3-Methylcytidine

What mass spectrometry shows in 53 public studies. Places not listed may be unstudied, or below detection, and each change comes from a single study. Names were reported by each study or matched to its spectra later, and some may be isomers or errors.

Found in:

* blood plasma (Homo sapiens): 9 studies
* blood serum (Mus musculus): 7 studies
* urine (Homo sapiens): 5 studies
* blood serum (Homo sapiens): 5 studies
* liver (Mus musculus): 3 studies
* breast milk (Homo sapiens): 2 studies
* blood plasma (Mus musculus): 2 studies
* quadriceps muscle (Mus musculus): 2 studies
* brain (Mus musculus): 2 studies
* leaf (Amaranthus cruentus): 1 study
* leaf (Amaranthus hypochondriacus): 1 study
* HEK293 cells (Homo sapiens): 1 study
* colostrum (Homo sapiens): 1 study
* bronchial epithelial lining fluid (Homo sapiens): 1 study
* sputum (Homo sapiens): 1 study
* PC-3M cells (Homo sapiens): 1 study
* skin (Homo sapiens): 1 study
* semen (Homo sapiens): 1 study
* MCF-7 cells (Homo sapiens): 1 study
* MDA-MB-231 cells (Homo sapiens): 1 study
* glioblastoma xenograft (Homo sapiens with Mus musculus): 1 study
* pancreas (Homo sapiens): 1 study
* Panc 10.05 cells (Homo sapiens): 1 study
* ISE6 cells (Ixodes scapularis): 1 study
* ISE6 cells (Ixodes scapularis with Anaplasma phagocytophilum): 1 study
* ISE6 cells (Ixodes scapularis with Borrelia burgdorferi): 1 study
* ISE6 cells (Ixodes scapularis with Rickettsia buchneri): 1 study
* skeletal muscle (Mus musculus): 1 study
* embryonic stem cells (Mus musculus): 1 study
* prostate (Mus musculus): 1 study
* placenta (Mus musculus): 1 study
* fetal serum (Mus musculus): 1 study
* cerebral cortex (Mus musculus): 1 study
* embryonic fibroblasts (Mus musculus): 1 study
* striatum (Mus musculus): 1 study
* colon (Rattus norvegicus): 1 study
* blood serum (Sus scrofa): 1 study
* heart (Sus scrofa): 1 study
* leaf (Vitis vinifera): 1 study

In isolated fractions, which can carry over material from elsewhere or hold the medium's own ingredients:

* MSIE cells, culture medium (Mus musculus): 1 study

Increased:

* Pkm2 knockout (4-hydroxytamoxifen-induced Cre-ER) vs wild type, in immortalized mouse embryonic fibroblasts (Pkm2 floxed, Cre-ER): 1.5× (n=4)
* antibiotic treatment vs untreated, in feces of female C57BL/6J mice: quantified only in antibiotics (n=8)
* clenbuterol (5 days) vs regular water, both overnight fasted, in quadriceps muscle of adult male C57BL/6NTac mice: 2.3× (n=7)
* clenbuterol (5 days) vs regular water, both 60 min after i.p. glucose, in quadriceps muscle of adult male C57BL/6NTac mice: 1.9× (n=7)

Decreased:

* cultivar Hopi Red Dye vs Golden Giant, in leaves of 2-month-old greenhouse-grown Amaranthus cruentus plants: 1.9× (n=3)
* esca scorched leaves vs healthy vines, in leaves of field-grown Vitis vinifera 'Malvasia Fina' vines: 2.1× (n=6)
* esca scorched vs chlorotic leaves, in leaves of field-grown Vitis vinifera 'Malvasia Fina' vines: 1.8× (n=6)
* KMT9α siRNA knockdown vs control siRNA (72 h), in human PC-3M prostate cancer cells: 2.8× (n=6)
* Hi-MYC vs wild type, both on control diet, in dorsolateral prostate lobes of 24-week-old FVB mice: 1.9× (n=6)
* acute wound edge day 1 vs unwounded skin, in skin biopsies from the lower leg of older human adults: 1.7× (n=13)